Title: His-Arg

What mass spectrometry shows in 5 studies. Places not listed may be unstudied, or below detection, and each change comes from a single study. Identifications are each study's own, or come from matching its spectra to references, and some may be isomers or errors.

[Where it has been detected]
jejunal contents (Bos taurus) — 1 study
cecal contents (Gallus gallus) — 1 study
feces (Homo sapiens) — 1 study
liver (Mus musculus) — 1 study
colon contents (Mus musculus) — 1 study